CAR 18:2

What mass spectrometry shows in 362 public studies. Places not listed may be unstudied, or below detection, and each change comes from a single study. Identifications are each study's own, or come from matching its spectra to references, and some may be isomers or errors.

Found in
* blood plasma (Homo sapiens) | 34 studies
* blood serum (Mus musculus) | 30 studies
* feces (Mus musculus) | 27 studies
* blood serum (Homo sapiens) | 25 studies
* liver (Mus musculus) | 19 studies
* feces (Homo sapiens) | 17 studies
* blood serum (Rattus norvegicus) | 14 studies
* heart (Mus musculus) | 8 studies
* blood plasma (Mus musculus) | 7 studies
* hippocampus (Mus musculus) | 5 studies
* brain (Mus musculus) | 5 studies
* colon (Mus musculus) | 4 studies
* blood plasma (Rattus norvegicus) | 4 studies
* liver (Rattus norvegicus) | 4 studies
* blood serum (Bos taurus) | 3 studies
* cecal contents (Mus musculus) | 3 studies
* colon contents (Mus musculus) | 3 studies
* blood serum (Ovis aries) | 3 studies
* blood serum (Sus scrofa) | 3 studies
* blood plasma (Sus scrofa) | 3 studies
* blood plasma (Bos taurus) | 2 studies
* intestinal contents (Cyprinus carpio) | 2 studies
* liver (Eleutheronema tetradactylum) | 2 studies
* HCT116 cells (Homo sapiens) | 2 studies
* skeletal muscle (Homo sapiens) | 2 studies
* A549 cells (Homo sapiens) | 2 studies
* dried blood spot (Homo sapiens) | 2 studies
* tear fluid (Homo sapiens) | 2 studies
* intestinal contents (Larimichthys crocea) | 2 studies
* blood plasma (Macaca mulatta with Plasmodium knowlesi) | 2 studies
* gastrocnemius muscle (Mus musculus) | 2 studies
* heart left ventricle (Mus musculus) | 2 studies
* skeletal muscle (Mus musculus) | 2 studies
* skin (Mus musculus) | 2 studies
* intestinal contents (Mus musculus) | 2 studies
* kidney (Mus musculus) | 2 studies
* longissimus dorsi muscle (Ovis aries) | 2 studies
* cecal content (Rattus norvegicus) | 2 studies
* feces (Rattus norvegicus) | 2 studies
* feces (Sus scrofa) | 2 studies
* intestinal contents (Acrossocheilus fasciatus) | 1 study
* salivary gland (Aedes aegypti) | 1 study
* skin (Ahaetulla prasina) | 1 study
* skin (Anas platyrhynchos) | 1 study
* coelomic fluid (Azumapecten farreri) | 1 study
* brain (Bombus terrestris) | 1 study
* BmN cells (Bombyx mori) | 1 study
* jejunum (Bos grunniens) | 1 study
* jejunum (Bos grunniens with Escherichia coli) | 1 study
* jejunum (Bos grunniens with Escherichia coli with Pediococcus pentosaceus) | 1 study
* jejunal contents (Bos taurus) | 1 study
* feces (Bos taurus) | 1 study
* ovary (Canis lupus familiaris) | 1 study
* blood plasma (Canis lupus familiaris) | 1 study
* semen (Capra hircus) | 1 study
* rumen fluid (Capra hircus) | 1 study
* ovary (Capra hircus) | 1 study
* uterus (Capra hircus) | 1 study
* antler tip mesenchyme (Cervus nippon) | 1 study
* sperm (Crassostrea gigas) | 1 study
* oocytes (Crassostrea gigas) | 1 study
* CHO cells (Cricetulus griseus) | 1 study
* hindgut (Cyprinus carpio) | 1 study
* hindgut (Cyprinus carpio with Aeromonas hydrophila) | 1 study
* whole adult (Drosophila melanogaster) | 1 study
* whole body (Drosophila melanogaster) | 1 study
* brain (Eleutheronema tetradactylum) | 1 study
* intestine (Eleutheronema tetradactylum) | 1 study
* epidermis (Epinephelus fuscoguttatus x Epinephelus lanceolatus) | 1 study
* hepatopancreas (Eriocheir sinensis) | 1 study
* cecum (Gallus gallus) | 1 study
* jejunal contents (Gallus gallus) | 1 study
* liver (Gallus gallus) | 1 study
* subcutaneous adipose tissue (Gallus gallus domesticus) | 1 study
* liver (Homo sapiens) | 1 study
* myometrium (Homo sapiens) | 1 study
* colorectal tumor (Homo sapiens) | 1 study
* carotid atherosclerotic plaque (Homo sapiens) | 1 study
* NCI-H28 cells (Homo sapiens) | 1 study
* vagina (Homo sapiens) | 1 study
* Huh7 cells (Homo sapiens) | 1 study
* heart left ventricle (Homo sapiens) | 1 study
* stomach (Homo sapiens) | 1 study
* diabetic foot ulcer (Homo sapiens with Staphylococcus aureus) | 1 study
* AGS cells (Homo sapiens) | 1 study
* colon (Homo sapiens) | 1 study
* NCI-H460 cells (Homo sapiens) | 1 study
* left atrial appendage (Homo sapiens) | 1 study
* synovial fluid (Homo sapiens) | 1 study
* adipose tissue (Homo sapiens) | 1 study
* seminal plasma (Homo sapiens) | 1 study
* N/TERT-1 cells (Homo sapiens) | 1 study
* A549 cells (Homo sapiens with Alphainfluenzavirus influenzae) | 1 study
* 786-O xenograft tumor (Homo sapiens with Mus musculus) | 1 study
* vitreous humor (Homo sapiens) | 1 study
* Hep3B cells (Homo sapiens) | 1 study
* cortical organoids (Homo sapiens) | 1 study
* gastric cancer cell lines (Homo sapiens) | 1 study
* breast (Homo sapiens) | 1 study
* bronchial epithelial lining fluid (Homo sapiens) | 1 study
* blood plasma (Homo sapiens with Trypanosoma brucei) | 1 study
* oropharynx (Homo sapiens) | 1 study
* uterine fluid (Homo sapiens) | 1 study
* semen (Homo sapiens) | 1 study
* activated T cells (Homo sapiens) | 1 study
* H9 embryonic stem cells (Homo sapiens) | 1 study
* colorectum (Homo sapiens) | 1 study
* follicular fluid (Homo sapiens) | 1 study
* urine (Homo sapiens) | 1 study
* SW1990 cells (Homo sapiens) | 1 study
* forewing (Lycorma delicatula) | 1 study
* anterior insular cortex (Macaca fascicularis) | 1 study
* parietal cortex (Macaca fascicularis) | 1 study
* primary visual cortex (Macaca fascicularis) | 1 study
* colon (Macaca fascicularis) | 1 study
* blood plasma (Macaca fascicularis with Plasmodium knowlesi) | 1 study
* bone marrow plasma (Macaca fascicularis with Plasmodium knowlesi) | 1 study
* blood plasma (Macaca mulatta with Plasmodium coatneyi) | 1 study
* bone marrow plasma (Macaca mulatta with Plasmodium knowlesi) | 1 study
* urine (Macaca mulatta with Plasmodium knowlesi) | 1 study
* intestinal contents (Micropterus salmoides) | 1 study
* glioblastoma (Mus musculus) | 1 study
* enthesis interstitial fluid (Mus musculus) | 1 study
* sperm (Mus musculus) | 1 study
* testis (Mus musculus) | 1 study
* oral squamous cell carcinoma (Mus musculus) | 1 study
* femur (Mus musculus) | 1 study
* hepatocellular carcinoma (Mus musculus) | 1 study
* feces (Mus musculus with Rhizopus microsporus) | 1 study
* RAW264.7 cells (Mus musculus) | 1 study
* jejunum (Mus musculus) | 1 study
* tumor-associated macrophages (Mus musculus) | 1 study
* skin wound (Mus musculus) | 1 study
* feces (Mus musculus with Limosilactobacillus fermentum) | 1 study
* spleen B cells (Mus musculus) | 1 study
* 4T1 tumor (Mus musculus) | 1 study
* tear fluid (Mus musculus) | 1 study
* C2C12 cells (Mus musculus) | 1 study
* left ventricle (Mus musculus) | 1 study
* colorectal tumor (Mus musculus) | 1 study
* colon contents (Mus musculus with Toxoplasma gondii) | 1 study
* subcutaneous adipose tissue (Mus musculus) | 1 study
* gut contents (Mus musculus) | 1 study
* intestinal contents (Mus musculus with Escherichia coli) | 1 study
* heart ventricle (Mus musculus) | 1 study
* lens (Mus musculus) | 1 study
* lens fiber cells (Mus musculus) | 1 study
* epididymal white adipose tissue (Mus musculus) | 1 study
* visceral white adipose tissue (Mus musculus) | 1 study
* liver (Mus musculus with Salmonella enterica) | 1 study
* brown adipose tissue (Mus musculus) | 1 study
* bone marrow-derived macrophages (Mus musculus) | 1 study
* cerebral cortex (Mus musculus) | 1 study
* bone marrow stromal cells (Mus musculus) | 1 study
* longissimus dorsi muscle (Oryctolagus cuniculus) | 1 study
* abdominal aorta (Oryctolagus cuniculus) | 1 study
* blood plasma (Ovis aries) | 1 study
* feces (Ovis aries) | 1 study
* skeletal muscle satellite cells (Ovis aries) | 1 study
* colon (Rattus norvegicus) | 1 study
* esophagus (Rattus norvegicus) | 1 study
* kidney (Rattus norvegicus) | 1 study
* intestine (Seriola dumerili) | 1 study
* midgut (Sesamia inferens) | 1 study
* intestinal contents (Siniperca chuatsi) | 1 study
* cervix (Sus scrofa) | 1 study
* endometrium (Sus scrofa) | 1 study
* colon contents (Sus scrofa) | 1 study
* jejunum (Sus scrofa) | 1 study
* milk (Sus scrofa) | 1 study
* heart (Sus scrofa) | 1 study
* liver (Sus scrofa) | 1 study
* pupa (Telenomus remus) | 1 study
* larva (Tenebrio molitor) | 1 study
* larva (Thitarodes xiaojinensis) | 1 study
* larva (Thitarodes xiaojinensis with Ophiocordyceps sinensis) | 1 study
* hindgut (microbial community with Bombus terrestris) | 1 study

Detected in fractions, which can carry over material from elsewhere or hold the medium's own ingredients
* gastric cancer organoids, culture medium (Homo sapiens) | 1 study
* bone marrow, blood plasma (Macaca mulatta with Plasmodium knowlesi) | 1 study

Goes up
* human A549 lung adenocarcinoma cells | influenza A H1N1 (WSN) infection vs mock | 2.8-fold (n=6)
* human T cells expanded in culture from peripheral blood mononuclear cells after anti-CD3/CD28 activation | 10 mM lactic acid vs control medium (12 days) | 2.3-fold (n=4)
* blood plasma of rats | monocrotaline-induced PAH vs solvent control | 2.1-fold (n=6)
* EDTA blood plasma from fasting healthy adults | blood held at 37 °C vs 4 °C before centrifugation, fasting donors | 2.4-fold (n=66)
* EDTA blood plasma from non-fasting healthy adults | blood held at 25 °C vs 4 °C before centrifugation, non-fasting donors | 1.5-fold (n=69)
* EDTA blood plasma from non-fasting healthy adults | blood held at 37 °C vs 4 °C before centrifugation, non-fasting donors | 2.8-fold (n=51)
* serum of male C57BL/6 mice | intratracheal LPS (8 h) vs saline | 2.1-fold (n=5)
* serum of Sprague-Dawley rats | podophyllotoxin (20 mg/kg/day) vs control | 3.1-fold (n=7)
* bone marrow-derived macrophages from male C57BL/6 mice, differentiated with L929-conditioned medium | LPS (6 h) vs unstimulated | 2.6-fold (n=4)
* interscapular brown adipose tissue of chow-fed male C57BL/6J mice | dark-phase onset (ZT12) vs light-phase onset (ZT0) | 4.1-fold (n=4)
* cecal contents of female C57BL/6N mice | DSS-induced colitis vs normal control | 240-fold (n=6)
* colorectal tumours of AOM/DSS-treated female C57BL/6J mice | Peptostreptococcus stomatis vs no bacterial intervention | 2.6-fold (n=3)
* colorectal tumours of AOM/DSS-treated female C57BL/6J mice | Faecalibacterium prausnitzii plus Peptostreptococcus stomatis vs no bacterial intervention | 3-fold (n=3)
* human feces | inflammatory bowel disease vs healthy controls | 16-fold (n=43)
* human HCT116 colorectal cancer cells | ECI2 overexpression vs negative control vector | 2.5-fold (n=3)
* heart of mice | nicotinamide riboside chow (8 weeks) vs control chow, Taz knockout | 2.2-fold (n=6)
* heart ventricle tissue of mice | high-fat diet vs chow, wild type at 2 months | 5-fold (n=10)
* heart ventricle tissue of mice | high-fat diet vs chow, wild type at 4 months | 13-fold (n=10)
* heart ventricle tissue of mice | high-fat diet vs chow, wild type at 10 months | 7.1-fold (n=6)
* heart ventricle tissue of mice | high-fat diet vs chow, ob/ob at 2 months | 17-fold (n=10); this study has 2 more such comparisons
* intestinal contents of largemouth bass (Micropterus salmoides) | high-fat diet vs control diet | 9-fold (n=6)
* lenses of wild-type C57BL/6J mice | postnatal day 3 vs embryonic day 18 | 2.4-fold (n=4)
* liver of young male C57BL/6J mice | modified 30% inulin fiber diet vs regular diet | 4.1-fold (n=5)
* skin of female Yulin black duck embryos | embryonic day 27 vs embryonic day 21 | 5.3-fold (n=6)
* bodies (thorax and abdomen) of adult male Drosophila melanogaster (w1118CS) | high sugar diet (7 days) vs control diet, both fasted | 2.8-fold (n=5)

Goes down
* human A549 lung carcinoma cells | Newcastle disease virus infection (MOI 3, 24 h) vs mock | 2.7-fold (n=5)
* human blood plasma | COVID-19 convalescents with faded antibodies vs healthy | 2.2-fold (n=30)
* human blood plasma | FH-deficient RCC vs no-tumor controls | 2.3-fold (n=10)
* blood serum of LPS-treated mice | high-fat diet vs normal diet, both with LPS | 1.5-fold (n=6)
* serum of C57BL/6 mice | cholecystectomy vs sham operation, 6 weeks after surgery | 2-fold (n=6)
* serum of adult sepsis patients | carbapenem-resistant K. pneumoniae sepsis vs culture-negative sepsis | 2-fold (n=15)
* serum of Sprague-Dawley rats | high-fat diet vs normal chow diet | 2.4-fold (n=6)
* blood serum of adult male C57BL/6J mice | high-fat diet vs standard diet, wild type | 2.4-fold (n=4)
* blood serum of adult male C57BL/6J mice | high-fat diet vs standard diet, NQO1 transgenic | 2.7-fold (n=5)
* bone marrow-derived macrophages from male C57BL/6 mice, differentiated with L929-conditioned medium | IFN-γ priming vs none, both LPS-stimulated | 2-fold (n=4)
* cecal contents of female C57BL/6N mice | Lactobacillus xujianguonis HT111-2 vs no treatment, both with DSS colitis | 220-fold (n=6)
* cecal contents of female C57BL/6N mice | Lactobacillus xujianguonis 06-2 vs no treatment, both with DSS colitis | 230-fold (n=6)
* hippocampus of male C57BL/6J mice | Semen Cuscutae flavonoids 120 mg/kg daily vs saline, both under chronic unpredictable mild stress | 2.1-fold (n=6)
* kidneys of 8-month-old female C57BL/6J mice | high-fat diet vs normal control chow | 1.8-fold (n=3)
* lenses of wild-type C57BL/6J mice | postnatal day 9 vs postnatal day 6 | 1.5-fold (n=4)
* ovaries of female Jining Gray goats | 4 months old vs 2 months old | 1.8-fold (n=5)
* thioglycollate-elicited peritoneal macrophages of 12-week-old C57BL/6 mice | FACS sorting vs directly pelleted | 2.3-fold (n=5)
* seminal plasma of men | gonadotropin-treated idiopathic hypogonadotropic hypogonadism vs healthy | 3.3-fold (n=13)
* skeletal muscle of adult male C57BL/6J mice | high-fat diet vs standard diet, wild type | 6-fold (n=5)
* donor T follicular helper cells sorted from spleens of mouse recipients 8 days after LCMV infection | Acaca deficiency vs control, day 8 after LCMV infection | 3.4-fold (n=4)